## Polar metabolites of log-phase fission yeast (Schizosaccharomyces pombe) in nitrogen-containing medium, negative-ion HILIC LC-MS

Wild-type haploid Schizosaccharomyces pombe (strain 972 h-) was grown at 26 °C in EMM2 minimal medium, with ammonium chloride as the sole nitrogen source, to mid-log phase. Cells were collected by filtration and quenched in cold methanol. Polar metabolites were separated by hydrophilic interaction chromatography and detected in negative-ion mode on an Orbitrap instrument, with identities checked against authentic standards. These cells serve as the unstarved reference for a nitrogen-starvation time course.

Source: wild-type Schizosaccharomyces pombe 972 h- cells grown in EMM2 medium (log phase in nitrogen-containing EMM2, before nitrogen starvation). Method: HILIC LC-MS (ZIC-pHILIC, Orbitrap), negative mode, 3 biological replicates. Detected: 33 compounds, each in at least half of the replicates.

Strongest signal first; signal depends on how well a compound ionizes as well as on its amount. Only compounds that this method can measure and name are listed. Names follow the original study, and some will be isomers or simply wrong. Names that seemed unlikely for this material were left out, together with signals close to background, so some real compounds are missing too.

UDP-glucose; ATP; Phosphoglyceric acid; Citric acid; Ribose phosphate; GTP; UTP; ADP; Lysine; 6-Phosphogluconic acid; 5'-Phosphoribosyl-N-formylglycinamide; AMP; Inosine; Trehalose; CTP; GDP-glucose; UDP; Malic acid.
IMP; GDP; PRPP; UDP-N-acetylglucosamine; Xanthosine; Ornithine; UMP; SAICAR; Arabitol; AICAR; 2-Oxoglutaric acid; CDP; GMP; CDP-ethanolamine; Succinic acid.

UDP-glucose, ATP and phosphoglycerate give the strongest signals, followed by citrate, ribose phosphate, GTP and UTP. Several de novo purine intermediates, such as the formylglycinamide ribonucleotide, SAICAR and AICAR, are detectable in these growing cells. Signal in negative-ion mode also depends on how well each compound ionizes, so ranks between chemically different compounds are approximate.